Title: Chloroplast pigments in pollinated versus unpollinated wild-type tomato ovaries two days after anthesis

Wild-type Micro-Tom tomato flowers were either pollinated or left unpollinated, and their ovaries were collected two days after anthesis. Pollination triggers fruit set, in which gibberellin signalling drives rapid ovary growth and sugar import. Chlorophylls and carotenoids were measured by HPLC with photodiode-array detection.

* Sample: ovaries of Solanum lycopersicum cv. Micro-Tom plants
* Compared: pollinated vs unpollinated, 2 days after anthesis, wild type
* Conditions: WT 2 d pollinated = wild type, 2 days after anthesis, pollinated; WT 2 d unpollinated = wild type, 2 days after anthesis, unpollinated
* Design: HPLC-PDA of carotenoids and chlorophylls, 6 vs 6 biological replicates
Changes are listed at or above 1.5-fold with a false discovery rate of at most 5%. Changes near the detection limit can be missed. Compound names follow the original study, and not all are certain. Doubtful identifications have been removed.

Of 6 compounds tested, none was higher and 4 lower in “WT 2 d pollinated” than in “WT 2 d unpollinated”.

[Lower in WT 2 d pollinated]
Chlorophyll b: 1.7×, 6/6 agree; Chlorophyll a: 1.6×, 6/6 agree; Lutein: 1.6×, 6/6 agree; Violaxanthin: 1.5×, 6/6 agree.

Chlorophylls a and b, lutein and violaxanthin all fall together in fruit-setting ovaries. Because the values are per amount of tissue, this probably reflects dilution as the ovary grows and accumulates sugars, not necessarily loss of pigment per ovary.